# Phosphatidylethanolamine species identified in Heligmosomoides polygyrus infective L3 larvae

Infective third-stage (L3) larvae of the mouse intestinal nematode Heligmosomoides polygyrus were exsheathed and incubated for 24 hours either with recombinant mouse phospholipase A2 group 1B (PLA2g1B) or without active enzyme. Their lipids were then extracted and profiled by normal-phase LC-MS. PLA2g1B is a secreted phospholipase that hydrolyses the sn-2 acyl chain of membrane glycerophospholipids. This list covers larvae from all treatment conditions together.

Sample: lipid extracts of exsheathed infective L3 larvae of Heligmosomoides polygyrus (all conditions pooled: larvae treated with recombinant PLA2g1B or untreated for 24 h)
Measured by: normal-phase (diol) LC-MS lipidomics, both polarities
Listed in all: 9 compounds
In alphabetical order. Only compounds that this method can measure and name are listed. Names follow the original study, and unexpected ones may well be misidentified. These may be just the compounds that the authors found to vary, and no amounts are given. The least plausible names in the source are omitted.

PE 18:0_18:1
PE 18:0_20:3
PE 18:0_20:4
PE 18:1_18:1
PE 18:1_18:2
PE 18:1_20:1
PE 36:4
PE 37:2
PE 37:3

Every identification listed is a phosphatidylethanolamine, mostly carrying 18:0 or 18:1 chains paired with C18 or C20 unsaturated fatty acids. The odd total carbon numbers of PE 37:2 and PE 37:3 fit the odd-chain and branched fatty acids that nematodes are known to make. The study confirmed a few features by MS/MS and assigned some further PEs putatively, among the more than a thousand features it detected, so the list is a small selection and not a full lipid inventory.